PE O-18:1_18:2

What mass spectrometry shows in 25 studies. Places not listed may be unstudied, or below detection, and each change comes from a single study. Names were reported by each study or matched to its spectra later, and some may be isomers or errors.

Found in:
- blood serum (Homo sapiens): 5 studies
- blood plasma (Homo sapiens): 3 studies
- heart (Mus musculus): 3 studies
- colorectal tumor (Homo sapiens): 1 study
- breast cancer xenograft (Homo sapiens with Mus musculus with Gallus gallus): 1 study
- breast cancer xenograft (Homo sapiens with Mus musculus): 1 study
- NCI-H460 cells (Homo sapiens): 1 study
- 786-O xenograft tumor (Homo sapiens with Mus musculus): 1 study
- skin wound (Mus musculus): 1 study
- skin (Mus musculus): 1 study
- inguinal white adipose tissue (Mus musculus): 1 study
- liver (Mus musculus): 1 study
- blood serum (Mus musculus): 1 study
- kidney (Mus musculus): 1 study
- megakaryocytes (Mus musculus): 1 study
- backfat (Sus scrofa): 1 study
- liver (Sus scrofa): 1 study

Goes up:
- citrate blood plasma from adults | critical vs non-critical COVID-19 | 2-fold (n=18)
- megakaryocytes from bone marrow of C57BL/6J mice | FSG67 vs DMSO vehicle, both 7 days with thrombopoietin | 7.5-fold (n=3)
- megakaryocytes from bone marrow of C57BL/6J mice | Triacsin C vs DMSO vehicle, both 7 days with thrombopoietin | 10-fold (n=3)

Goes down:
- megakaryocytes from bone marrow of C57BL/6J mice | day 7 thrombopoietin culture vs freshly isolated day 0 | 8.6-fold (n=3)
- donor T follicular helper cells sorted from spleens of mouse recipients 8 days after LCMV infection | Acaca deficiency vs control, day 8 after LCMV infection | 1.7-fold (n=4)